== Metabolites in human kidney tissue adjacent to clear cell renal cell carcinoma (negative-mode LC-MS) ==

Non-tumour kidney tissue was taken next to clear cell renal cell carcinoma during surgical resection in patients who had not received systemic therapy. Small molecules were extracted in cold methanol and profiled by untargeted reverse-phase liquid chromatography-mass spectrometry in negative ionisation mode. This mode favours acidic compounds such as free fatty acids, organic acids, sugar phosphates and anionic phospholipids.

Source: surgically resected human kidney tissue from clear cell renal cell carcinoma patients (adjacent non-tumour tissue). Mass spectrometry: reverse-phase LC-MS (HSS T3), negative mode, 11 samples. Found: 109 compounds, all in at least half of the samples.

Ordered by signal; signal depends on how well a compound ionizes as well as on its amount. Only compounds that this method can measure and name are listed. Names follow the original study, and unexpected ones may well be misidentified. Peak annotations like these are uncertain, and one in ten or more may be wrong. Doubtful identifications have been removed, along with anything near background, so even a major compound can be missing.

molecule	detected_in
Arachidonic acid	11/11
Linoleic acid	11/11
Docosahexaenoic acid	11/11
Lactic acid	11/11
EPA	11/11
Phenylalanine	11/11
Xanthine	11/11
Adrenic acid	11/11
alpha-Linolenic acid	11/11
FA 22:5	11/11
Uracil	11/11
PI 18:0_20:4	11/11
Malic acid	11/11
Docosapentaenoic acid	11/11
PG 18:1_18:2	11/11
Phosphate	11/11
Myristic acid	11/11
PI 36:4	11/11
Aspartic acid	11/11
Glutamic acid	11/11
myo-Inositol	11/11
3-Hydroxybutyric acid	11/11
PG 18:1_18:1	11/11
PI 18:1_20:4	11/11
Taurine	11/11
Phenol sulfate	11/11
Hypoxanthine	11/11
Serine	11/11
PG 18:2_18:2	11/11
Gluconic acid	11/11
Pyruvic acid	11/11
Inosine	11/11
p-Cresol sulfate	11/11
Glycine	11/11
2-Oxobutanoic acid	11/11
Uric acid	11/11
Arachidic acid	11/11
PI 16:0_20:3	11/11
Lauric acid	11/11
PI 16:0_18:1	11/11
PI 18:0_18:2	11/11
3-Aminoisobutyric acid	11/11
Dehydroepiandrosterone sulfate	11/11
PG 16:0_18:1	11/11
Pyroglutamic acid	11/11
Hippuric acid	11/11
PG 16:0_18:2	11/11
Sulfate	11/11
Androsterone sulfate	11/11
Asparagine	11/11
PS 18:0_22:6	11/11
9-HODE	11/11
Glucuronic acid	11/11
Pentadecanoic acid	11/11
PA 18:0_18:2	11/11
Xanthosine	11/11
Pyrophosphate	11/11
4-Pyridoxic acid	11/11
Glycerophosphoethanolamine	11/11
9,10-DiHOME	11/11
Glucose 6-phosphate	11/11
Capric acid	11/11
4-Acetamidobutanoic acid	11/11
Succinic acid	11/11
Thymine	11/11
Glyceric acid	11/11
Ketoleucine	11/11
3-Hydroxyisovaleric acid	11/11
Tryptophan	11/11
N-Acetylneuraminic acid	11/11
Threonic acid	11/11
N-Acetylleucine	11/11
1-Methylguanosine	11/11
N2-Acetylornithine	11/11
Glycerophosphoglycerol	11/11
3-Methyl-2-oxovaleric acid	11/11
S-Adenosylhomocysteine	11/11
N-Acetylphenylalanine	11/11
CMPF	10/11
6-Phosphogluconic acid	11/11
Cysteine	11/11
Azelaic acid	11/11
N-Acetylvaline	11/11
Deoxyuridine	11/11
5-Methyluridine	11/11
S1P	11/11
3-Hydroxydecanoic acid	11/11
1-Methyluric acid	11/11
3-Hydroxydodecanoic acid	11/11
Pyridoxal	11/11
p-Cresol glucuronide	11/11
Phosphoenolpyruvic acid	11/11
Catechol sulfate	11/11
Glycerol 3-phosphate	11/11
Indoxyl sulfate	11/11
Pregnenolone sulfate	11/11
Xylulose 5-phosphate	11/11
1,7-Dimethyluric acid	11/11
Deoxyinosine	11/11
Kynurenine	11/11
N-Acetyltyrosine	11/11
Ala-Leu	11/11
Fructose 1,6-bisphosphate	11/11
Guanosine	11/11
N-Acetylmethionine	11/11
Indole-3-propionic acid	9/11
Indolelactic acid	11/11
Taurocholic acid	8/11
Phenyllactic acid	10/11

Polyunsaturated free fatty acids lead the list, with arachidonic, linoleic and docosahexaenoic acids above lactate. Solutes that the kidney clears from blood are also detected, including p-cresol sulfate, hippuric acid, phenol sulfate and indoxyl sulfate, which reflects the organ's excretory role.